Title: Brassinosteroids in leaves of Vatica mangachapoi

Leaves of Vatica mangachapoi, a dipterocarp tree native to southern China and Southeast Asia, were frozen and extracted with acetonitrile. A targeted panel of brassinosteroids was quantified by LC-MS/MS using authentic standards and internal standards. Brassinosteroids are steroid hormones that promote plant growth. Castasterone is the direct precursor of the highly active brassinolide, and 6-deoxocastasterone and typhasterol are upstream intermediates.

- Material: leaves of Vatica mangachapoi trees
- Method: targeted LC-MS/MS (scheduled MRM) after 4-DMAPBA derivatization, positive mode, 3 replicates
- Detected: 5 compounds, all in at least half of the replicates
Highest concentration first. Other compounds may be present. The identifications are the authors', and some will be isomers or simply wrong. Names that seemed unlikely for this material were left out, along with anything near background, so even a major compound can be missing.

- Castasterone
- 6-Deoxocastasterone
- Typhasterol
- 6-Deoxo-24-epicastasterone
- 28-Homocastasterone

Most of the measured panel is castasterone and 6-deoxocastasterone, with typhasterol a clear third. The 24-epi and 28-homo forms contribute little. Brassinolide was not part of the quantified set, so the pathway is only partly covered.